Title: PI 18:1_20:3

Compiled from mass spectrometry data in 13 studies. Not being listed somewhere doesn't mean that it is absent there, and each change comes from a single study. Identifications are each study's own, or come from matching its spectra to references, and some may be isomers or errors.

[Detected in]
colorectal tumor (Homo sapiens) | 1 study
LIM1215 cells (Homo sapiens) | 1 study
786-O xenograft tumor (Homo sapiens with Mus musculus) | 1 study
blood plasma (Homo sapiens) | 1 study
HepG2 cells (Homo sapiens) | 1 study
cerebral cortex (Homo sapiens) | 1 study
PANC-1 cells (Homo sapiens) | 1 study
cancer-associated adipocytes (Mus musculus) | 1 study
heart (Mus musculus) | 1 study
C2C12 cells (Mus musculus) | 1 study
blood serum (Mus musculus) | 1 study
macrophages (Mus musculus) | 1 study

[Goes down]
TOFA plus erastin vs erastin alone (8 h) — SV40 large T-immortalized mouse embryonic fibroblasts — 1.7-fold (n=3)
palmitate (0.25 mM, 24 h) vs untreated — human HepG2 hepatoma cells — 2.6-fold (n=3)